# Lipids of Beagle puppy liver, positive-ion LC-MS/MS

Young beagle puppies were orally given either embryonated Toxocara canis eggs or saline. Their livers were collected 12 hours, 24 hours or 36 days afterwards and analysed by reverse-phase LC-MS/MS lipidomics in positive-ion mode. T. canis is a dog roundworm whose larvae pass through the liver during their migration. Infected and control animals from all time points are pooled here.

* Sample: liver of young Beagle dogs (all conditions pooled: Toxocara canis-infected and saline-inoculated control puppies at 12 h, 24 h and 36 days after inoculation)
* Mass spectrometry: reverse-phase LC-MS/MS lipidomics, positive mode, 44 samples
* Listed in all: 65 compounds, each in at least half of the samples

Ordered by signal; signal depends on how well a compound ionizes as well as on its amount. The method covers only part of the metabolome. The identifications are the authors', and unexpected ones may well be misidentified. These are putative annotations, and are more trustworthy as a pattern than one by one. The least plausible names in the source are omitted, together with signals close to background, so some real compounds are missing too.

PC 34:2; PC 18:0_18:2; PC 38:6; LPC 18:0; LPC 16:0; LPC 20:4; PC 16:0_16:0; PE 16:0_22:6; LPC 18:2; PE 36:2; PE 18:0_22:6; LPC 22:6; PC P-34:0; PC 36:4; PC P-18:0_20:4; PE 34:2; Coenzyme Q10; PC 40:8; LPC 18:1; PC 34:3; LPC 22:5; PC 36:5; PE 36:3; PC 32:2; LPC 16:1; LPC 20:5.
LPE 20:4; PC O-18:0_20:4; LPE 18:1; TG 18:1_18:1_18:1; TG 16:0_16:0_18:0; TG 18:1_18:2_18:2; TG 18:1_18:1_18:2; LPE 22:6; TG 16:0_18:1_18:2; PC O-18:0_18:2; TG 16:0_18:0_18:2; TG 18:2_18:2_18:2; TG 16:1_18:1_18:2; LPC P-18:0; TG 16:0_18:0_18:1; LPC 18:3; TG 16:0_16:0_16:0; PC P-40:6; LPC O-16:0; PC 34:4; SM 34:2;O2; LPC 14:0; TG 18:0_18:1_18:1; TG 16:0_16:0_18:1; PC 36:6; SM 32:1;O2.
TG 16:0_16:0_18:2; PE P-16:0/18:1; PI 34:2; PE 18:0_20:5; PE 16:0_20:5; LPC P-16:0; PC 38:7; TG 14:0_16:0_16:0; LPE 16:1; TG 16:0_16:0_16:1; TG 18:1_18:1_20:4; PI 36:3; TG 18:1_18:2_20:4.

Phosphatidylcholines such as PC 34:2, PC 18:0_18:2 and PC 38:6 give the strongest signals, followed by lysophosphatidylcholines and docosahexaenoate-containing phosphatidylethanolamines (PE 16:0_22:6, PE 18:0_22:6). Triacylglycerols, ether phosphatidylcholines, sphingomyelins and coenzyme Q10 are also detected. Positive-mode response differs strongly between lipid classes, so these intensities are not a guide to relative amounts across classes.